Gly-Phe

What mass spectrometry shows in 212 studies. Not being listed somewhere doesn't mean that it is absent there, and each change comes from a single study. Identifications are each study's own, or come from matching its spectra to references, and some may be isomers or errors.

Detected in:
- feces (Mus musculus)  28 studies
- feces (Homo sapiens)  17 studies
- liver (Mus musculus)  8 studies
- colon contents (Mus musculus)  7 studies
- blood serum (Mus musculus)  6 studies
- rumen fluid (Bos taurus)  5 studies
- cecal contents (Mus musculus)  5 studies
- intestinal contents (Mus musculus)  5 studies
- blood plasma (Homo sapiens)  4 studies
- root (Glycine max)  3 studies
- blood serum (Homo sapiens)  3 studies
- colon (Mus musculus)  3 studies
- leaf (Arabidopsis thaliana)  2 studies
- rectal contents (Bos taurus)  2 studies
- blood serum (Bos taurus)  2 studies
- leaf (Camellia sinensis)  2 studies
- intestinal contents (Cyprinus carpio)  2 studies
- cecal contents (Gallus gallus)  2 studies
- saliva (Homo sapiens)  2 studies
- intestinal contents (Larimichthys crocea)  2 studies
- liver (Oncorhynchus mykiss)  2 studies
- cecal contents (Rattus norvegicus)  2 studies
- feces (Rattus norvegicus)  2 studies
- liver (Rattus norvegicus)  2 studies
- feces (Sus scrofa)  2 studies
- intestinal contents (Acrossocheilus fasciatus)  1 study
- salivary gland (Aedes aegypti)  1 study
- cultured cells (Alexandrium pacificum)  1 study
- jejunal contents (Anas platyrhynchos)  1 study
- feces (Andrias davidianus)  1 study
- leaf (Arabidopsis thaliana with Botrytis cinerea)  1 study
- whole plant (Arabidopsis thaliana)  1 study
- leaf (Arabidopsis thaliana with Pseudomonas syringae)  1 study
- mycelium (Aspergillus fumigatus)  1 study
- fruiting body (Auricularia heimuer)  1 study
- cultured cells (Auxenochlorella pyrenoidosa)  1 study
- coelomic fluid (Azumapecten farreri)  1 study
- cultured cells (Bacillus siamensis)  1 study
- whole organism (Bombyx mori)  1 study
- whole larva (Bombyx mori)  1 study
- rumen fluid (Bos grunniens)  1 study
- jejunum (Bos grunniens)  1 study
- jejunum (Bos grunniens with Escherichia coli)  1 study
- jejunum (Bos grunniens with Escherichia coli with Pediococcus pentosaceus)  1 study
- feces (Bos taurus)  1 study
- colostrum (Bos taurus)  1 study
- rectal contents (Capra hircus)  1 study
- rumen fluid (Capra hircus)  1 study
- cultured cells (Chromochloris zofingiensis)  1 study
- pistil (Clematis)  1 study
- root (Cucurbita pepo)  1 study
- hindgut (Cyprinus carpio)  1 study
- hindgut (Cyprinus carpio with Aeromonas hydrophila)  1 study
- head (Drosophila melanogaster)  1 study
- hepatopancreas (Eriocheir sinensis)  1 study
- mycelium (Fusarium oxysporum)  1 study
- intestinal contents (Gallus gallus)  1 study
- cecum (Gallus gallus)  1 study
- fermented soybean (Glycine max)  1 study
- leaf (Glycine max)  1 study
- seed (Glycine max)  1 study
- stem (Glycine max)  1 study
- cultured cells (Hannaella zeae)  1 study
- liver (Homo sapiens)  1 study
- diabetic foot ulcer (Homo sapiens with Staphylococcus aureus)  1 study
- THLE-2 cells (Homo sapiens)  1 study
- left atrial appendage (Homo sapiens)  1 study
- breast milk (Homo sapiens)  1 study
- AGS cells (Homo sapiens with Helicobacter pylori)  1 study
- AGS cells (Homo sapiens with Helicobacter pylori with Latilactobacillus sakei)  1 study
- AGS cells (Homo sapiens)  1 study
- urine (Homo sapiens)  1 study
- cervicovaginal fluid (Homo sapiens)  1 study
- mycelium (Kitasatospora aureofaciens)  1 study
- cultured cells (Klebsiella pneumoniae)  1 study
- forewing (Lycorma delicatula)  1 study
- colon (Macaca fascicularis)  1 study
- feces (Manis javanica with Manis pentadactyla)  1 study
- intestinal contents (Micropterus salmoides)  1 study
- cecal contents (Mus musculus with Clostridioides difficile)  1 study
- hippocampus (Mus musculus)  1 study
- chondrocytes (Mus musculus)  1 study
- duodenal contents (Mus musculus)  1 study
- jejunal contents (Mus musculus)  1 study
- ileal contents (Mus musculus)  1 study
- heart (Mus musculus)  1 study
- oral squamous cell carcinoma (Mus musculus)  1 study
- femur (Mus musculus)  1 study
- feces (Mus musculus with Rhizopus microsporus)  1 study
- RAW264.7 cells (Mus musculus)  1 study
- hepatocellular carcinoma (Mus musculus)  1 study
- jejunum (Mus musculus)  1 study
- frontal lobe (Mus musculus)  1 study
- feces (Mus musculus with Limosilactobacillus fermentum)  1 study
- feces (Mus musculus with Saccharomyces boulardii)  1 study
- blood plasma (Mus musculus)  1 study
- brain (Mus musculus)  1 study
- intestine (Mus musculus)  1 study
- subcutaneous adipose tissue (Mus musculus)  1 study
- colonic contents (Mus musculus)  1 study
- gut contents (Mus musculus)  1 study
- intestinal contents (Mus musculus with Escherichia coli)  1 study
- stomach (Mus musculus)  1 study
- NIH-3T3 cells (Mus musculus)  1 study
- leaf (Nicotiana benthamiana)  1 study
- leaf (Nicotiana tabacum with Bacillus velezensis)  1 study
- leaf (Nicotiana tabacum)  1 study
- longissimus dorsi muscle (Oryctolagus cuniculus)  1 study
- rumen fluid (Ovis aries)  1 study
- feces (Ovis aries)  1 study
- rumen contents (Ovis aries)  1 study
- feces (Panthera tigris altaica)  1 study
- mycelium (Penicillium italicum)  1 study
- hemolymph (Plagiodera versicolora)  1 study
- fruiting body (Pleurotus geesteranus)  1 study
- cultured cells (Proteus mirabilis)  1 study
- colon (Rattus norvegicus)  1 study
- myocardium (Rattus norvegicus)  1 study
- feces (Rhinolophus ferrumequinum)  1 study
- shoot (Secale cereale)  1 study
- midgut (Sesamia inferens)  1 study
- intestinal contents (Siniperca chuatsi)  1 study
- fruit (Solanum lycopersicum)  1 study
- cultured cells (Streptomyces coelicolor)  1 study
- cultured cells (Streptomyces virginiae)  1 study
- blood plasma (Sus scrofa)  1 study
- colon contents (Sus scrofa)  1 study
- jejunum (Sus scrofa)  1 study
- pupa (Telenomus remus)  1 study
- feces (Trachemys scripta elegans)  1 study
- fruiting body (Tremella fuciformis)  1 study
- mycelium (Verticillium dahliae)  1 study
- aerobic granular sludge (microbial community)  1 study
- compost (microbial community with Agaricus bisporus)  1 study
- fermented soybean (microbial community with Glycine max)  1 study
- fermented vegetable (microbial community with Brassica napus with Allium chrysanthum)  1 study

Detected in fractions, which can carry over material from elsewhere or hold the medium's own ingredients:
- cultured cells, culture medium (Akkermansia muciniphila)  1 study
- cell suspension culture, soluble fraction (Arabidopsis thaliana)  1 study
- cultured cells, culture medium (Aspergillus fumigatus)  1 study
- cultured cells, culture medium (Enterococcus faecium)  1 study
- Caco-2 cells, culture medium (Homo sapiens)  1 study
- cultured cells, culture medium (Myxococcus xanthus)  1 study
- cultured cells, culture medium (Pseudarthrobacter oxydans)  1 study
- cultured cells, extracellular vesicles (Shewanella oneidensis)  1 study
- gut microbiome culture, culture medium (microbial community)  1 study

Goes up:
- high-fat diet vs normal chow, both under normal light/dark cycle [cecal contents of male C57BL/6J mice]: 3.2x (n=6)
- LPS+OVA airway inflammation vs PBS control, females [caecal contents of juvenile BALB/c mice]: 2x (n=5)
- Rosenbergiella nectarea mono-colonization vs germ-free [hemolymph of third-instar Plagiodera versicolora larvae]: 3.2x (n=3)
- Malus hupehensis leaf extract (1.68 g/kg, 10 days) vs saline, both with carbon tetrachloride-induced liver injury [liver of male C57BL/6J mice]: 1.8x (n=7)
- salt stress vs untreated [roots of soybean (Glycine max) plants]: 3.7x (n=4)

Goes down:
- broth after Fusobacterium mortiferum growth vs uninoculated broth [brain heart infusion broth culture medium of Fusobacterium mortiferum ATCC 25557]: 3.5x (n=4)
- heat stress (39 °C, 10 h/day, 7 days) vs normal temperature, both with saline gavage [liver of 8-week-old Kunming mice]: 3.8x (n=3)
- 2 °C vs 26 °C for 4 h [pupae of the egg parasitoid Telenomus remus dissected from Spodoptera frugiperda host eggs]: 1.7x (n=6)
- L. salivarius KS1018 1.5 × 10^9 CFU/day (56 days) vs no probiotic [rumen fluid of male Hu lambs]: 3.1x (n=7)

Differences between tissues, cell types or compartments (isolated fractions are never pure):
- colonic vs duodenal contents, control mice [Mus musculus]: 4.2x lower (n=6)